Leg skin metabolites in hairless mice after resveratrol applied to dorsal skin

Resveratrol is a plant polyphenol that the body rapidly conjugates into sulfates and glucuronides. Gut bacteria can also reduce its double bond to give dihydroresveratrol. In this experiment, 1 mg resveratrol dissolved in ethanol was applied to the dorsal skin of hairless mice. Leg skin, a site away from the application, was collected 4 h later and compared with leg skin from mice that received no resveratrol.

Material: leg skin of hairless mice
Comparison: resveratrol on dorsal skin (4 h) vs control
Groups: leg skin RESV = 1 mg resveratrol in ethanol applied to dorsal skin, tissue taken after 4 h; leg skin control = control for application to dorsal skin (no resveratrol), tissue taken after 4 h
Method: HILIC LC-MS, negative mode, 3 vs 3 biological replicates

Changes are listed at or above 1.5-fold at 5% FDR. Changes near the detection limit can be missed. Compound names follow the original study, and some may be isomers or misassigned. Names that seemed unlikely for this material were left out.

Of 97 compounds compared, 1 was higher and none lower in “leg skin RESV” than in “leg skin control”.

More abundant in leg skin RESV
{"name": "Dihydroresveratrol glucuronide", "fold": "2400x"}

The metabolite that changed is a dihydroresveratrol glucuronide, and it was barely detectable in the controls. Dihydroresveratrol is formed by gut bacteria, so finding it here suggests that topically applied resveratrol reached the gut, through biliary excretion or possibly through grooming.